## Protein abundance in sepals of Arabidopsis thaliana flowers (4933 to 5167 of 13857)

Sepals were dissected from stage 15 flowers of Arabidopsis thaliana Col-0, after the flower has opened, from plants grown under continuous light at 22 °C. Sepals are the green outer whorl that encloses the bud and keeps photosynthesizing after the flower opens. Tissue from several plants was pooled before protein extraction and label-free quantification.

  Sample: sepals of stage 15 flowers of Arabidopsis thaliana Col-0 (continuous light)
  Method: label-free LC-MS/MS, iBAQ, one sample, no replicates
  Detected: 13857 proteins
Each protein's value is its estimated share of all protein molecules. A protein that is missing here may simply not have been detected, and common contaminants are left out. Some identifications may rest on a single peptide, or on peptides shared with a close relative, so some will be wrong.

| rank | gene name | accession | name | share (ppm) |
| --- | --- | --- | --- | --- |
| 4933 | TMN2 | Q940S0 | Transmembrane 9 superfamily member 2 | 15 |
| 4934 | At4g10360 | AT4G10360 | AT4G10360 protein | 15 |
| 4935 | GSTF4 | Q84TK0 | Glutathione S-transferase F4 | 15 |
| 4936 | SNAP33 | Q9S7P9 | SNAP25 homologous protein SNAP33 | 15 |
| 4937 | SBH1 | Q8VYI1 | Sphinganine C4-monooxygenase 1 | 15 |
| 4938 | At2g20060 | AT2G20060 | Large ribosomal subunit protein uL4m | 15 |
| 4939 | NUP58 | Q8RWH9 | Nuclear pore complex protein NUP58 | 15 |
| 4940 | TFIIS | Q9ZVH8 | Transcription elongation factor TFIIS | 15 |
| 4941 | BSMT1 | Q6XMI3 | Salicylate/benzoate carboxyl methyltransferase | 15 |
| 4942 | At2g25800 | AT2G25800 | (thale cress) hypothetical protein | 15 |
| 4943 | WDR5A | Q9M2Z2 | COMPASS-like H3K4 histone methylase component WDR5A | 15 |
| 4944 | AOX1C | O22048 | Ubiquinol oxidase 1c, mitochondrial | 15 |
| 4945 | At1g01730 | AT1G01730 | T1N6.14 protein | 15 |
| 4946 | CHI3 | Q8VZW3 | Probable chalcone--flavanone isomerase 3 | 15 |
| 4947 | At4g37560 | AT4G37560 | Acetamidase/Formamidase family protein | 15 |
| 4948 | TATC | Q9SJV5 | Sec-independent protein translocase protein TATC, chloroplastic | 15 |
| 4949 | PTI13 | B9DFG5 | PTI1-like tyrosine-protein kinase 3 | 15 |
| 4950 | HHP4 | Q9SZG0 | Heptahelical transmembrane protein 4 | 15 |
| 4951 | AHL3 | Q9SB31 | AT-hook motif nuclear-localized protein 3 | 15 |
| 4952 | At3g03150 | AT3G03150 | (thale cress) hypothetical protein | 15 |
| 4953 | At2g38840 | AT2G38840 | Putative guanylate binding protein | 15 |
| 4954 | CpNIFS3 | Q3E6S9 | Probable L-cysteine desulfhydrase, chloroplastic | 15 |
| 4955 | VHA-G3 | Q9SZH0 | V-type proton ATPase subunit G3 | 15 |
| 4956 | HISN5A | P34047 | Imidazoleglycerol-phosphate dehydratase 1, chloroplastic | 15 |
| 4957 | TGH | Q8GXN9 | G patch domain-containing protein TGH | 15 |
| 4958 | TMN4 | Q9FHT4 | Transmembrane 9 superfamily member 4 | 15 |
| 4959 | At1g21090 | AT1G21090 | (thale cress) hypothetical protein | 15 |
| 4960 | At3g01920 | AT3G01920 | Threonylcarbamoyl-AMP synthase | 15 |
| 4961 | KPHMT2 | Q9M315 | 3-methyl-2-oxobutanoate hydroxymethyltransferase 2, mitochondrial | 15 |
| 4962 | ARAC1 | Q38902 | Rac-like GTP-binding protein ARAC1 | 15 |
| 4963 | UGT85A5 | Q9LMF0 | UDP-glycosyltransferase 85A5 | 15 |
| 4964 | MBF1A | Q9SJI8 | Multiprotein-bridging factor 1a | 15 |
| 4965 | GALAK | Q8VYG2 | Galacturonokinase | 15 |
| 4966 | At2g35736 | AT2G35736 | Uncharacterized protein | 15 |
| 4967 | VAMP727 | Q9M376 | Vesicle-associated membrane protein 727 | 15 |
| 4968 | At1g06440 | AT1G06440 | (thale cress) hypothetical protein | 15 |
| 4969 | COI1 | O04197 | Coronatine-insensitive protein 1 | 15 |
| 4970 | At3g63000 | Q9LYC2 | NPL4-like protein 1 | 15 |
| 4971 | RPL7D | Q9LHP1 | Large ribosomal subunit protein uL30w | 15 |
| 4972 | At3g08840 | AT3G08840 | D-alanine-D-alanine ligase family | 15 |
| 4973 | VPS45 | O49048 | Vacuolar protein sorting-associated protein 45 homolog | 15 |
| 4974 | LPXC5 | AT1G25210 |  | 15 |
| 4975 | At2g39725 | AT2G39725 | (thale cress) hypothetical protein | 15 |
| 4976 | At2g40980 | AT2G40980 | At2g40980 | 15 |
| 4977 | YCF54 | Q9LVM3 | Protein YCF54, chloroplastic | 15 |
| 4978 | SDC | Q9MA74 | Serine decarboxylase | 15 |
| 4979 | WRKY1 | Q9SI37 | WRKY transcription factor 1 | 14 |
| 4980 | HIPP07 | Q9C5D3 | Heavy metal-associated isoprenylated plant protein 7 | 14 |
| 4981 | LAC11 | Q8VZA1 | Laccase-11 | 14 |
| 4982 | At2g43235 | AT2G43235 | Phosphoribosylformylglycinamidine synthase | 14 |
| 4983 | SR30 | Q9XFR5 | Serine/arginine-rich splicing factor SR30 | 14 |
| 4984 | PRN2 | Q9ZW82 | Pirin-like protein 2 | 14 |
| 4985 | KNAT3 | P48000 | Homeobox protein knotted-1-like 3 | 14 |
| 4986 | At5g14720 | AT5G14720 | Uncharacterized protein At5g14720 | 14 |
| 4987 | At5g06480 | AT5G06480 | At5g06480 | 14 |
| 4988 | At2g16930 | AT2G16930 | 50S ribosomal protein L27 | 14 |
| 4989 | POT13 | Q8LPL8 | Potassium transporter 13 | 14 |
| 4990 | At1g36320 | AT1G36320 | Uncharacterized protein | 14 |
| 4991 | At3g01590 | AT3G01590 | glucose-6-phosphate 1-epimerase | 14 |
| 4992 | MO1 | O81815 | Monooxygenase 1 | 14 |
| 4993 | At1g45150 | AT1G45150 | Alpha-1,6-mannosyl-glycoprotein 2-beta-N-acetylglucosaminyltransferase | 14 |
| 4994 | At3g26560 | Q38953 | Probable pre-mRNA-splicing factor ATP-dependent RNA helicase DEAH5 | 14 |
| 4995 | ETFQO | O22854 | Electron transfer flavoprotein-ubiquinone oxidoreductase, mitochondrial | 14 |
| 4996 | PSAO | Q949Q5 | Photosystem I subunit O | 14 |
| 4997 | At1g15760 | AT1G15760 | At1g15760 | 14 |
| 4998 | STR4A | Q56XR7 | Rhodanese-like domain-containing protein 4A, chloroplastic | 14 |
| 4999 | AT5G16280 | AT5G16280 |  | 14 |
| 5000 | AHL14 | A1L4X7 | AT-hook motif nuclear-localized protein 14 | 14 |
| 5001 | IAN9 | F4HT21 | Immune-associated nucleotide-binding protein 9 | 14 |
| 5002 | PNC2 | Q8VZS0 | Peroxisomal adenine nucleotide carrier 2 | 14 |
| 5003 | RPS9M | Q8L6Z4 | Small ribosomal subunit protein uS9m | 14 |
| 5004 | BT1 | Q9SUV1 | Adenine nucleotide transporter BT1, chloroplastic/mitochondrial | 14 |
| 5005 | At5g65950 | AT5G65950 | Uncharacterized protein At5g65950 | 14 |
| 5006 | PCNA2 | Q9ZW35 | Proliferating cell nuclear antigen 2 | 14 |
| 5007 | At4g34730 | O65693 | Probable ribosome-binding factor A, chloroplastic | 14 |
| 5008 | EMB2769 | AT3G13200 |  | 14 |
| 5009 | RZ1C | Q8RWN5 | Glycine-rich RNA-binding protein RZ1C | 14 |
| 5010 | At4g10430 | AT4G10430 | TMPIT-like protein | 14 |
| 5011 | LLG1 | Q9FKT1 | GPI-anchored protein LLG1 | 14 |
| 5012 | PRP31 | Q8RXN6 | U4/U6 small nuclear ribonucleoprotein Prp31 homolog | 14 |
| 5013 | SEC23E | Q9LUG1 | Protein transport protein SEC23 E | 14 |
| 5014 | At1g64430 | AT1G64430 | AT1G64430 protein | 14 |
| 5015 | At5g67290 | AT5G67290 | Uncharacterized protein At5g67290 | 14 |
| 5016 | GULLO3 | Q9LYD8 | L-gulonolactone oxidase 3 | 14 |
| 5017 | RABG3D | Q9C820 | Ras-related protein RABG3d | 14 |
| 5018 | At1g64710 | Q8VZ49 | Alcohol dehydrogenase-like 4 | 14 |
| 5019 | DIN4 | Q9LDY2 | 2-oxoisovalerate dehydrogenase subunit beta 2, mitochondrial | 14 |
| 5020 | At1g69030 | AT1G69030 | BSD domain-containing protein | 14 |
| 5021 | AT5G42760 | AT5G42760 |  | 14 |
| 5022 | FH | Q9ZR07 | Frataxin, mitochondrial | 14 |
| 5023 | VPS9A | Q9LT31 | Vacuolar protein sorting-associated protein 9A | 14 |
| 5024 | At4g25770 | AT4G25770 | (thale cress) hypothetical protein | 14 |
| 5025 | At3g24530 | AT3G24530 | AAA-type ATPase family protein / ankyrin repeat family protein | 14 |
| 5026 | At5g39590 | AT5G39590 | (thale cress) hypothetical protein | 14 |
| 5027 | At3g09050 | AT3G09050 | 8-amino-7-oxononanoate synthase | 14 |
| 5028 | COX11 | Q8GWR0 | Cytochrome c oxidase assembly protein COX11, mitochondrial | 14 |
| 5029 | AT5G17440 | AT5G17440 |  | 14 |
| 5030 | CPSF160 | Q9FGR0 | Cleavage and polyadenylation specificity factor subunit 1 | 14 |
| 5031 | At2g37050 | AT2G37050 | Putative receptor-like protein kinase | 14 |
| 5032 | At3g50390 | AT3G50390 | At3g50390 | 14 |
| 5033 | At4g31810 | Q8RXN4 | Small ribosomal subunit protein mS47 | 14 |
| 5034 | At3g18580 | AT3G18580 | (thale cress) hypothetical protein | 14 |
| 5035 | PTAC10 | F4JF21 | Protein PLASTID TRANSCRIPTIONALLY ACTIVE 10 | 14 |
| 5036 | MES14 | Q9FVW3 | Putative methylesterase 14, chloroplastic | 14 |
| 5037 | At5g01210 | AT5G01210 | AT5g01210/F7J8_190 | 14 |
| 5038 | PAI2 | Q42527 | N-(5'-phosphoribosyl)anthranilate isomerase 2, chloroplastic | 14 |
| 5039 | At5g17165 | F4KFM8 | Late embryogenesis abundant protein At5g17165 | 14 |
| 5040 | CKA3 | O64817 | Casein kinase II subunit alpha-3 | 14 |
| 5041 | At3g25805 | AT3G25805 | Transmembrane protein | 14 |
| 5042 | SWO1 | F4JP43 | Protein SWOLLEN 1 | 14 |
| 5043 | IPMS1 | Q9LPR4 | 2-isopropylmalate synthase 1, chloroplastic | 14 |
| 5044 | PDP3 | Q9FNE4 | PWWP domain-containing protein 3 | 14 |
| 5045 | QCT | Q84WV9 | Glutaminyl-peptide cyclotransferase | 14 |
| 5046 | RGTB1 | Q84J75 | Geranylgeranyl transferase type-2 subunit beta 1 | 14 |
| 5047 | COG2 | F4JRR1 | Conserved oligomeric Golgi complex subunit 2 | 14 |
| 5048 | NRAMP3 | Q9SNV9 | Metal transporter Nramp3 | 14 |
| 5049 | MCU2 | Q8VYR0 | Calcium uniporter protein 2, mitochondrial | 14 |
| 5050 | LACS5 | Q9T009 | Long chain acyl-CoA synthetase 5 | 14 |
| 5051 | REIL1 | Q8H1G5 | Cytoplasmic 60S subunit biogenesis factor REI1 homolog 1 | 14 |
| 5052 | At1g10580 | AT1G10580 | Pre-mRNA-processing factor 17 | 14 |
| 5053 | POT3 | Q9FE38 | Potassium transporter 3 | 14 |
| 5054 | At2g41950 | AT2G41950 | At2g41950/T6D20.26 | 14 |
| 5055 | ERF1-3 | P35614 | Eukaryotic peptide chain release factor subunit 1-3 | 14 |
| 5056 | SYP21 | Q39233 | Syntaxin-21 | 14 |
| 5057 | EXPA24 | Q9FL76 | Expansin-A24 | 14 |
| 5058 | TGD4 | Q9M903 | Protein TRIGALACTOSYLDIACYLGLYCEROL 4, chloroplastic | 14 |
| 5059 | At2g33840 | Q8S9J2 | Tyrosine--tRNA ligase 1, cytoplasmic | 14 |
| 5060 | CUL4 | Q8LGH4 | Cullin-4 | 14 |
| 5061 | At5g16730 | Q9LFE4 | WEB family protein At5g16730, chloroplastic | 14 |
| 5062 | IAR1 | Q9M647 | IAA-alanine resistance protein 1 | 14 |
| 5063 | At3g09860 | AT3G09860 | Uncharacterized protein | 14 |
| 5064 | DOX1 | Q9SGH6 | Alpha-dioxygenase 1 | 14 |
| 5065 | At4g02140 | AT4G02140 | At4g02140 | 14 |
| 5066 | FAO4B | Q94BP3 | Long-chain-alcohol oxidase FAO4B | 14 |
| 5067 | At1g64500 | AT1G64500 | F1N19.7 | 14 |
| 5068 | KEU | Q9C5X3 | SNARE-interacting protein KEULE | 14 |
| 5069 | MES1 | Q8S8S9 | Methylesterase 1 | 14 |
| 5070 | AT1G64370 | AT1G64370 |  | 14 |
| 5071 | At1g23180 | AT1G23180 | ARM repeat superfamily protein | 14 |
| 5072 | At2g17705 | AT2G17705 | MsrB domain-containing protein | 14 |
| 5073 | At5g12240 | AT5G12240 | Uncharacterized protein | 14 |
| 5074 | PP2A5 | O04951 | Serine/threonine-protein phosphatase PP2A-5 catalytic subunit | 14 |
| 5075 | VPS25 | Q8VZC9 | Vacuolar protein sorting-associated protein 25 | 14 |
| 5076 | TBL37 | O22960 | Protein trichome birefringence-like 37 | 14 |
| 5077 | GSTT3 | Q9FHE1 | Glutathione S-transferase T3 | 14 |
| 5078 | At1g07450 | Q8RX32 | Tropinone reductase homolog At1g07450 | 14 |
| 5079 | At3g23310 | AT3G23310 | non-specific serine/threonine protein kinase | 14 |
| 5080 | SKL1 | Q9LW20 | Probable inactive shikimate kinase like 1, chloroplastic | 14 |
| 5081 | SAT5 | Q42538 | Serine acetyltransferase 5 | 14 |
| 5082 | At4g09760 | Q9SZ92 | Probable choline kinase 3 | 14 |
| 5083 | At1g26300 | AT1G26300 | BSD domain-containing protein | 14 |
| 5084 | ISE2 | B9DFG3 | DExH-box ATP-dependent RNA helicase DExH15 chloroplastic | 14 |
| 5085 | FKBP65 | Q9FJL3 | Peptidyl-prolyl cis-trans isomerase FKBP65 | 14 |
| 5086 | KMS1 | Q5XF36 | Vacuole membrane protein KMS1 | 14 |
| 5087 | KIN11 | P92958 | SNF1-related protein kinase catalytic subunit alpha KIN11 | 14 |
| 5088 | AAE2 | Q9SEY5 | Isovalerate--CoA ligase AAE2 | 14 |
| 5089 | PDE338 | Q9M9H4 | Protein PIGMENT DEFECTIVE 338, chloroplastic | 14 |
| 5090 | OTU1 | Q8LG98 | OVARIAN TUMOR DOMAIN-containing deubiquitinating enzyme 1 | 14 |
| 5091 | DER2.2 | Q9ZS88 | Derlin-2.2 | 14 |
| 5092 | At1g69523 | AT1G69523 | At1g69520/F10D13_17 | 14 |
| 5093 | At4g19150 | AT4G19150 | Ankyrin repeat family protein | 14 |
| 5094 | TET6 | Q9C7C1 | Tetraspanin-6 | 14 |
| 5095 | FEY | F4JJR8 | Dehydrogenase/reductase SDR family member FEY | 14 |
| 5096 | SCPL27 | Q9SFB5 | Serine carboxypeptidase-like 27 | 14 |
| 5097 | At3g03570 | AT3G03570 | (thale cress) hypothetical protein | 14 |
| 5098 | PATROL1 | Q8RX56 | Protein unc-13 homolog | 14 |
| 5099 | EDS1 | Q9SU72 | Protein EDS1 | 14 |
| 5100 | COAE | Q9ZQH0 | Dephospho-CoA kinase | 14 |
| 5101 | At3g02510 | AT3G02510 | Regulator of chromosome condensation (RCC1) family protein | 14 |
| 5102 | At5g10830 | AT5G10830 | (thale cress) hypothetical protein | 14 |
| 5103 | LA1 | Q93ZV7 | La protein 1 | 14 |
| 5104 | At2g18245 | AT2G18245 | Alpha/beta-Hydrolases superfamily protein | 14 |
| 5105 | At4g38370 | AT4G38370 | Phosphoglycerate mutase family protein | 14 |
| 5106 | At5g55860 | Q9LVQ4 | WEB family protein At5g55860 | 14 |
| 5107 | At4g14600 | Q8VXX9 | Bet1-like protein At4g14600 | 14 |
| 5108 | UEV1A | Q93YP0 | Ubiquitin-conjugating enzyme E2 variant 1A | 14 |
| 5109 | At5g57950 | AT5G57950 | PDZ domain-containing protein | 14 |
| 5110 | At2g26340 | AT2G26340 | Expressed protein | 14 |
| 5111 | RS2Z32 | Q9FYB7 | Serine/arginine-rich splicing factor RS2Z32 | 14 |
| 5112 | CML26 | Q9C9U8 | Probable calcium-binding protein CML26 | 14 |
| 5113 | At1g14060 | AT1G14060 | (thale cress) hypothetical protein | 14 |
| 5114 | SAP11 | Q8VZ42 | Zinc finger AN1 and C2H2 domain-containing stress-associated protein 11 | 14 |
| 5115 | At5g41770 | AT5G41770 | Crooked neck protein, putative / cell cycle protein | 14 |
| 5116 | NAC019 | Q9C932 | NAC domain-containing protein 19 | 14 |
| 5117 | STA1 | Q9ZT71 | Protein STABILIZED1 | 14 |
| 5118 | At5g16120 | AT5G16120 | Serine aminopeptidase S33 domain-containing protein | 14 |
| 5119 | AT5G42000 | AT5G42000 |  | 14 |
| 5120 | At1g78800 | AT1G78800 | Alpha-1,3/1,6-mannosyltransferase ALG2 | 14 |
| 5121 | CSI1 | F4IIM1 | Protein CELLULOSE SYNTHASE INTERACTIVE 1 | 14 |
| 5122 | CYP89A2 | Q42602 | Cytochrome P450 89A2 | 14 |
| 5123 | GFA2 | Q8GWW8 | Chaperone protein dnaJ GFA2, mitochondrial | 14 |
| 5124 | At4g18230 | AT4G18230 | UDP-N-acetylglucosamine transferase subunit ALG14 | 14 |
| 5125 | At5g40080 | AT5G40080 | Uncharacterized protein | 14 |
| 5126 | IBL1 | Q9M0B9 | Transcription factor IBH1-like 1 | 14 |
| 5127 | QUA2 | Q9C9Q8 | Probable pectin methyltransferase QUA2 | 14 |
| 5128 | At4g24805 | AT4G24805 | (thale cress) hypothetical protein | 14 |
| 5129 | At3g54570 | AT3G54570 | (thale cress) hypothetical protein | 13 |
| 5130 | MURE | F4I3P9 | UDP-N-acetylmuramoyl-L-alanyl-D-glutamate--2,6-diaminopimelate ligase MurE homolog, chloroplastic | 13 |
| 5131 | RIN4 | Q8GYN5 | RPM1-interacting protein 4 | 13 |
| 5132 | COPT1 | Q39065 | Copper transporter 1 | 13 |
| 5133 | ARD2 | Q8GXE2 | Acireductone dioxygenase 2 | 13 |
| 5134 | At5g53330 | AT5G53330 | (thale cress) hypothetical protein | 13 |
| 5135 | At2g01755 | AT2G01755 | DUF7734 domain-containing protein | 13 |
| 5136 | At1g77480 | AT1G77480 | Aspartic proteinase Asp1 | 13 |
| 5137 | At5g09390 | AT5G09390 | OCRE domain-containing protein | 13 |
| 5138 | LTPG14 | O64865 | Non-specific lipid transfer protein GPI-anchored 14 | 13 |
| 5139 | APUM5 | Q9LJX4 | Pumilio homolog 5 | 13 |
| 5140 | At2g31060 | AT2G31060 | Putative GTP-binding protein | 13 |
| 5141 | CRK10 | Q8GYA4 | Cysteine-rich receptor-like protein kinase 10 | 13 |
| 5142 | At4g00780 | AT4G00780 | MATH domain-containing protein | 13 |
| 5143 | MOS4 | Q949S9 | Pre-mRNA-splicing factor SPF27 homolog | 13 |
| 5144 | SKS1 | Q8VXX5 | Monocopper oxidase-like protein SKS1 | 13 |
| 5145 | GSTU24 | Q9SHH6 | Glutathione S-transferase U24 | 13 |
| 5146 | At5g45880 | AT5G45880 | At5g45880 | 13 |
| 5147 | RDM16 | Q9C7E7 | Protein RDM16 | 13 |
| 5148 | ABCI20 | Q9LZ98 | ABC transporter I family member 20 | 13 |
| 5149 | emb1303 | AT1G56200 |  | 13 |
| 5150 | TENA_E | Q9ASY9 | Bifunctional TENA-E protein | 13 |
| 5151 | At4g08290 | Q9SUF1 | WAT1-related protein At4g08290 | 13 |
| 5152 | At1g07470 | AT1G07470 | Uncharacterized protein | 13 |
| 5153 | At5g18920 | AT5G18920 | CHCH domain-containing protein | 13 |
| 5154 | COG8 | Q84K25 | Conserved oligomeric Golgi complex subunit 8 | 13 |
| 5155 | PME6 | O49298 | Probable pectinesterase/pectinesterase inhibitor 6 | 13 |
| 5156 | At5g65205 | AT5G65205 | AT5g10050/T31P16_40 | 13 |
| 5157 | PDPK1 | Q9XF67 | 3-phosphoinositide-dependent protein kinase 1 | 13 |
| 5158 | SURF1 | Q9SE51 | Surfeit locus protein 1 | 13 |
| 5159 | CPSF100 | Q9LKF9 | Cleavage and polyadenylation specificity factor subunit 2 | 13 |
| 5160 | IP5P15 | Q84W55 | Type II inositol polyphosphate 5-phosphatase 15 | 13 |
| 5161 | FTSH12 | Q9SAJ3 | ATP-dependent zinc metalloprotease FTSH 12, chloroplastic | 13 |
| 5162 | MTP12 | Q9SI03 | Metal tolerance protein 12 | 13 |
| 5163 | LCY1 | Q38933 | Lycopene beta cyclase, chloroplastic | 13 |
| 5164 | MES3 | O80477 | Methylesterase 3 | 13 |
| 5165 | SUS6 | Q9FX32 | Sucrose synthase 6 | 13 |
| 5166 | EIF4G | Q76E23 | Eukaryotic translation initiation factor 4G | 13 |
| 5167 | At4g27120 | Q94C53 | DDRGK domain-containing protein 1 | 13 |